## TG 22:6_22:6_22:6

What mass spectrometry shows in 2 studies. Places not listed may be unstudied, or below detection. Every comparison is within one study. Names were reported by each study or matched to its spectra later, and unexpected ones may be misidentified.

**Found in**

- kidney marrow (Danio rerio) [1 study]
- cultured cells (Emiliania huxleyi) [1 study]
- cultured cells (Emiliania huxleyi with Emiliania huxleyi virus) [1 study]